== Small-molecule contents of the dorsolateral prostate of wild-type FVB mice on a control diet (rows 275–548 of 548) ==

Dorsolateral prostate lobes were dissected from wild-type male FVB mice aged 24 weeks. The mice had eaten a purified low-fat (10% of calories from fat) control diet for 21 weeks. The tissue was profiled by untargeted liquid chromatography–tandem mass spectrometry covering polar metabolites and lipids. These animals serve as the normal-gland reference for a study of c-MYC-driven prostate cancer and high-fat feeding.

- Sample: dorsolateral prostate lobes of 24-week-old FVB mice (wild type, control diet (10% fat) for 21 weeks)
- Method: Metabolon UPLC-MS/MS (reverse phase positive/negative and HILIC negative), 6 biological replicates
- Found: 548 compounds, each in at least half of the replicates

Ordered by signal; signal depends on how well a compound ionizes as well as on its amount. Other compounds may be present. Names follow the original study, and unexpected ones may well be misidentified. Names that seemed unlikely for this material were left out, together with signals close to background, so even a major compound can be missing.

275. gamma-Glu-Lys
276. LPC 16:1 (tentative)
277. LPI 16:0 (tentative)
278. 3-Ureidopropionic acid
279. Sedoheptulose 7-phosphate
280. DG 18:1_18:2
281. 3,4-Dihydroxybutyric acid
282. Kynurenine
283. 2',3'-Cyclic UMP
284. gamma-Glu-Ala
285. Glutathione
286. C-Glycosyltryptophan
287. Cytidine 2',3'-cyclic phosphate
288. Dihydroxyacetone phosphate
289. N-Monomethylarginine
290. SM 39:1;O2 (tentative)
291. Ribose
292. Maltose
293. LPI 18:0
294. 2-Hydroxy-3-methylbutyric acid
295. CAR 20:1 (tentative)
296. LPC P-16:0 (tentative)
297. 4-Pyridoxic acid
298. Gluconic acid
299. PI 16:0_18:1 (tentative)
300. Pi-Methylimidazoleacetic acid
301. MG 16:1 (tentative)
302. LPC 16:0 (tentative)
303. Hippuric acid
304. Nonadecanoic acid
305. 3'-UMP
306. 2'-UMP (tentative)
307. Uric acid
308. Glycerol
309. Argininosuccinic acid
310. CMP-N-acetylneuraminic acid
311. DG 16:0_18:2 (tentative)
312. EPA
313. MG 22:6
314. 3-Hydroxyisobutyric acid
315. 1-Methylhistamine
316. UMP
317. UDP-glucuronic acid
318. Serotonin
319. N-Acetylglucosaminylasparagine
320. Glucuronic acid
321. N-Acetylglucosamine 6-phosphate
322. FA 19:1
323. Deoxycytidine
324. FA 18:3
325. gamma-Glu-Cys
326. LPE P-18:0 (tentative)
327. FA 17:1
328. 3-Phosphoglyceric acid
329. N-Acetylhistidine
330. FA 22:3
331. 2-Hydroxybutyric acid or 2-Hydroxyisobutyric acid
332. 4-Guanidinobutanoic acid
333. gamma-Glu-Leu
334. Cysteinesulfinic acid
335. Cer 18:2;O2/16:0 (tentative)
336. LPC 20:4 (tentative)
337. N-Acetylserine
338. gamma-Glu-Met
339. N-Acetylglucosamine 1-phosphate
340. N-Glycolylneuraminic acid
341. Pro-Gly
342. Isocitric lactone
343. Ribitol
344. CAR 18:1;OH
345. Pseudouridine
346. SM 40:3;O2 (tentative)
347. Pyridoxamine
348. 7-Methylguanine
349. PI 18:1_20:4 (tentative)
350. FA 22:2
351. Stearoyl ethanolamide
352. 2,3-Dihydroxybutyric acid
353. CDP-ethanolamine
354. Campesterol
355. Imidazolepropionic acid
356. S-Adenosylhomocysteine
357. SM 36:0;O2 (tentative)
358. CAR 14:1 (tentative)
359. CAR 15:0 (tentative)
360. LPG 18:1 (tentative)
361. CAR 16:0;OH
362. Lanthionine
363. DG 34:3 (tentative)
364. Galactose 1-phosphate
365. N-Acetyltaurine
366. LPG 16:0 (tentative)
367. LPS 18:1
368. Mannonic acid (tentative)
369. Pyruvic acid
370. PG 18:0_18:1
371. 2-Hydroxyglutaric acid
372. Heme
373. Erythrose
374. N-Formylmethionine
375. gamma-Glu-His
376. LPI 18:1
377. Ophthalmic acid
378. Tartronic acid
379. 1,5-Anhydroglucitol
380. LPI 20:4 (tentative)
381. MG 14:0
382. Adenylyl-(3'-5')-uridine
383. MG 15:0
384. N-Acetylarginine
385. ADP-ribose
386. 4-Hydroxyphenyllactic acid
387. LPE 18:0 (tentative)
388. Desmosterol
389. 2-Hydroxystearic acid
390. Hexanoylglycine
391. 2-Hydroxyphenylacetic acid
392. CAR 8:0
393. 2-Oxoglutaramic acid (tentative)
394. CAR 20:2 (tentative)
395. Stachydrine
396. Isovalerylglycine
397. Palmitoylethanolamide
398. CAR 3:0;DC
399. LPS 18:0 (tentative)
400. N-Acetyl-1-methylhistidine (tentative)
401. CAR 10:0;OH
402. p-Cresol glucuronide (tentative)
403. Pro-Hyp
404. NAD+
405. Ribulose or Xylulose
406. 3-Hydroxyisovaleric acid
407. Saccharopine
408. Caprylic acid
409. N-Acetylmethionine
410. LPS 16:0 (tentative)
411. CAR 12:0
412. CAR 6:0;OH
413. Homocitrulline
414. LPE 18:2 (tentative)
415. gamma-Glu-Phe
416. UDP
417. N-Acetylglutamine
418. N-Acetylputrescine
419. Cer 18:1;O2/16:0;OH
420. Phosphoenolpyruvic acid
421. CAR 17:0 (tentative)
422. Glycerol 2-phosphate
423. Guanylyl-(3'-5')-uridine
424. Trigonelline
425. N6-Methyllysine
426. Phytosphingosine
427. CAR 20:3 (tentative)
428. Oleoylcholine
429. Salicylic acid
430. FAD
431. Cysteinylglycine disulfide (tentative)
432. LPG 18:2 (tentative)
433. Cholest-4-en-3-one
434. Carbamoylaspartic acid
435. N-Acetylthreonine
436. N-Acetylglutamic acid
437. gamma-Glu-Tyr
438. PE 18:2_18:2 (tentative)
439. GDP-fucose
440. Xanthurenic acid
441. Guanidinosuccinic acid
442. CoA-glutathione (tentative)
443. Guanylylcytidine
444. 2-Aminoadipic acid
445. 3-Amino-2-piperidone
446. gamma-Glu-Cit (tentative)
447. 3'-AMP
448. 2-Hydroxynervonic acid (tentative)
449. 5-Hydroxytryptophol
450. Gly-Val
451. N-Palmitoyltaurine
452. 2'-O-Methylcytidine
453. LPI 18:2 (tentative)
454. LPS 18:2 (tentative)
455. Palmitoylcholine
456. Cysteic acid
457. LPC 24:0
458. 3-Methyl-2-oxobutanoic acid
459. FA 16:2
460. FA 14:2 (tentative)
461. gamma-Glu-Ile (tentative)
462. Oleoyl ethanolamide
463. Sphingadienine
464. N-Acetylaspartylglutamic acid
465. MG 22:6 (tentative)
466. Adenylyl(3'-5')cytidine
467. FA 24:6
468. SM 18:2;O2/24:2 (tentative)
469. Indolelactic acid
470. N-Oleoyl taurine
471. IMP
472. 3'-GMP
473. SM 18:2;O2/23:1 (tentative)
474. Ile-Gly
475. Adenosine 2'-phosphate
476. Adenylyladenosine (tentative)
477. Phosphocreatine
478. 5-Methyltetrahydrofolic acid
479. 2-Phosphoglyceric acid
480. N-Stearoyltaurine
481. 4-Methylcatechol sulfate
482. Sphinganine
483. 3-Methylglutaconic acid
484. LPG 18:0
485. N-Acetylglucosaminitol
486. 2-Amino-p-cresol sulfate
487. PRPP
488. Tiglylcarnitine
489. p-Coumaric acid sulfate
490. Kynurenic acid
491. Succinyladenosine
492. Dihydrouridine
493. Butyrylglycine
494. Caproic acid
495. Leu-Gln (tentative)
496. Xanthosine
497. Ascorbic acid 2-sulfate
498. Ketoleucine
499. Riboflavin
500. GDP
501. CAR 20:0 (tentative)
502. Thymidine
503. Indoleacetylglycine
504. 4-Hydroxyhippuric acid
505. cAMP
506. N-Arachidonoyl taurine
507. Phenyl glucuronide
508. N-Acetyl-S-(3-hydroxypropyl)cysteine
509. Guanidinoethyl sulfonate
510. O-Sulfotyrosine
511. 2-Methylbutyrylglycine
512. Cinnamoylglycine
513. LPA 20:4
514. gamma-Glu-Trp
515. FMN
516. Phe-Gly
517. 5-Methylcytidine
518. N-Linoleoyltaurine (tentative)
519. Adenylylguanosine (tentative)
520. Pantetheine 4'-phosphate
521. Tyr-Gly
522. Retinol
523. 3-Methyl-2-oxovaleric acid
524. Phenyllactic acid
525. Thiamine pyrophosphate
526. N6-Carbamoylthreonyladenosine
527. Coenzyme A
528. Pyridoxal 5'-phosphate
529. SM 31:1;O2 (tentative)
530. 1-Carboxyethylvaline
531. N-Palmitoylglycine
532. N-Acetylphenylalanine
533. Adenylosuccinic acid
534. S-Sulfocysteine
535. 3-(3-Hydroxyphenyl)propionic acid sulfate
536. Pterin
537. Acetyl-CoA
538. 2'-GMP (tentative)
539. Linoleoyl ethanolamide
540. 1-Carboxyethylphenylalanine
541. Picolinoylglycine
542. Phenylacetyltaurine
543. N-Acetylcitrulline
544. Pantetheine
545. 1-Carboxyethylleucine
546. Deoxyuridine
547. 1-Carboxyethyltyrosine
548. 1-Carboxyethylisoleucine